## Small metabolites of Kalanchoe fedtschenkoi shoot tips and young leaves by GC-MS

Shoot tips with their young leaves were taken from plants of Kalanchoe fedtschenkoi, a succulent that performs crassulacean acid metabolism (CAM), and analysed by gas chromatography-mass spectrometry of trimethylsilyl derivatives. In CAM, CO2 is captured at night as malic acid and released in the light for fixation by the Calvin cycle. The sample mixes growing meristem with expanding leaves.

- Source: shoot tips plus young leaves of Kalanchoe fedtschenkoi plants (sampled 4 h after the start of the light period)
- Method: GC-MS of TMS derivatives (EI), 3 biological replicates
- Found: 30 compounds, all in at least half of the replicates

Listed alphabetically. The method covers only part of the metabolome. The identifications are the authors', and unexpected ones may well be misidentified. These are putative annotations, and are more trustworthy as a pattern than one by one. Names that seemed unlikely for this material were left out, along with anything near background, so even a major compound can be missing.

- 2-Oxoglutaric acid
- alpha-Linolenic acid
- alpha-Tocopherol
- Arabitol
- cis-Aconitic acid
- Citric acid
- Fructose
- Fumaric acid
- GABA
- Galactose
- Gallic acid
- Glucose
- Glucose 1-phosphate
- Glyceric acid
- Glycerol 3-phosphate
- Linoleic acid
- Maleic acid
- Malic acid
- myo-Inositol
- Myo-inositol phosphate
- Palmitic acid
- Phosphate
- Phytol
- Pyroglutamic acid
- Ribitol
- Stearic acid
- Stigmasterol
- Succinic acid
- Sucrose
- Xylitol

The list contains phytol from chlorophyll, as expected for green tissue, together with sugars, sugar phosphates, TCA-cycle acids, glyceric acid, fatty acids and stigmasterol. The sample is a mixture of meristem and young leaf tissue.